# Metabolites of female rat serum detected by negative-mode LC-MS

Serum was taken from the abdominal aorta of female Sprague-Dawley rats and profiled by untargeted reversed-phase LC-MS in negative ionization mode. The animals were either untreated controls or rats given repeated cycles of estradiol benzoate priming followed by oxytocin, a regimen that triggers painful uterine contractions and models recurrent pelvic pain like that of primary dysmenorrhea. This page pools both groups to describe what rat serum contains.

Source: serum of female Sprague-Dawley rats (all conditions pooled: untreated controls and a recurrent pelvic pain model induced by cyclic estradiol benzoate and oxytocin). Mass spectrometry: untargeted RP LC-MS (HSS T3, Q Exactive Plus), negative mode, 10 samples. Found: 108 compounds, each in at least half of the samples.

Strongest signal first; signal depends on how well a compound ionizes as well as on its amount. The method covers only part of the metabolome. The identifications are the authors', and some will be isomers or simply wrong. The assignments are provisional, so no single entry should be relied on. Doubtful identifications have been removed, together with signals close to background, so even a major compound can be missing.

| rank | compound |
| --- | --- |
| 1 | LPE 16:0 |
| 2 | Indoxyl sulfate |
| 3 | Phenol sulfate |
| 4 | Uric acid |
| 5 | Taurohyocholic acid |
| 6 | Ketoleucine |
| 7 | Taurodeoxycholic acid |
| 8 | LPA 18:2 |
| 9 | LPE 18:1 |
| 10 | p-Cresol glucuronide |
| 11 | 2-Hydroxyisobutyric acid |
| 12 | Tryptophan |
| 13 | Docosahexaenoic acid |
| 14 | LPE 18:2 |
| 15 | FA 20:4 |
| 16 | 3-Hydroxy-3-methylglutaric acid |
| 17 | LPC 18:2 |
| 18 | Sphinganine 1-phosphate |
| 19 | Pantothenic acid |
| 20 | Taurine |
| 21 | Malic acid |
| 22 | Glutamine |
| 23 | Phenylacetylglycine |
| 24 | Glycochenodeoxycholic acid |
| 25 | Glycocholic acid |
| 26 | Muricholic acid |
| 27 | 12,13-DiHOME |
| 28 | Hippuric acid |
| 29 | 4-Ethylphenyl sulfate |
| 30 | Thymidine |
| 31 | Linoleic acid |
| 32 | gamma-Glu-Leu |
| 33 | Allantoin |
| 34 | Lithocholic acid |
| 35 | Isovalerylglycine |
| 36 | Uridine |
| 37 | Chenodeoxycholic acid |
| 38 | Pseudouridine |
| 39 | Histidine |
| 40 | Glutamic acid |
| 41 | Azelaic acid |
| 42 | LPE 20:4 |
| 43 | Cholesterol sulfate |
| 44 | beta-Muricholic acid |
| 45 | Gluconic acid |
| 46 | FA 22:5 |
| 47 | Xanthosine |
| 48 | Hyodeoxycholic acid |
| 49 | Citrulline |
| 50 | cis-Aconitic acid |
| 51 | Indolelactic acid |
| 52 | LPI 20:4 |
| 53 | Sebacic acid |
| 54 | FA 22:4 |
| 55 | Indoleacrylic acid |
| 56 | Phenyllactic acid |
| 57 | LPE P-18:1 |
| 58 | Threonic acid |
| 59 | Hexanoylglycine |
| 60 | LPA 16:0 |
| 61 | LPI 16:0 |
| 62 | gamma-Glu-Phe |
| 63 | 12-HHTrE |
| 64 | Acetylglycine |
| 65 | Arginine |
| 66 | N-Acetylphenylalanine |
| 67 | 3-Hydroxyglutaric acid |
| 68 | Suberic acid |
| 69 | N-Acetyltryptophan |
| 70 | N-Acetylvaline |
| 71 | Phenylalanine |
| 72 | N-Lactoylleucine |
| 73 | Deoxycytidine |
| 74 | Tyrosine |
| 75 | Glu-Tyr |
| 76 | Indoxyl glucuronide |
| 77 | 4-Methylcatechol sulfate |
| 78 | 3-Hydroxydecanoic acid |
| 79 | 3-Hydroxyoctanoic acid |
| 80 | Deoxyuridine |
| 81 | Cinnamoylglycine |
| 82 | Cytidine |
| 83 | 3-Hydroxydodecanoic acid |
| 84 | 3-Hydroxymyristic acid |
| 85 | MG 18:1 |
| 86 | FA 20:3 |
| 87 | LPI 18:2 |
| 88 | N-Acetylaspartic acid |
| 89 | LPA 18:1 |
| 90 | N-Lactoylvaline |
| 91 | LPI 18:1 |
| 92 | Biotin |
| 93 | 3-(3-Hydroxyphenyl)propionic acid sulfate |
| 94 | 5-Hydroxyindoleacetic acid |
| 95 | 4-Pyridoxic acid |
| 96 | N-Acetyltyrosine |
| 97 | Capryloylglycine |
| 98 | Xanthurenic acid |
| 99 | MG 18:2 |
| 100 | N2,N2-Dimethylguanosine |
| 101 | Biliverdin |
| 102 | 4-Hydroxyhippuric acid |
| 103 | Ile-Ala |
| 104 | Phenylacetylglutamine |
| 105 | FA 20:1 |
| 106 | FA 24:1 |
| 107 | Ile-Phe |
| 108 | Arachidic acid |

Gut microbial co-metabolites rank high, including indoxyl sulfate, phenol sulfate, p-cresol glucuronide and 4-ethylphenyl sulfate, alongside lysophosphatidylethanolamines. Bile acids are well represented, including taurine conjugates and the muricholic and hyodeoxycholic acids that are typical of rodents. Negative mode favours acidic and sulfated compounds, so this ranking reflects ionization as well as abundance.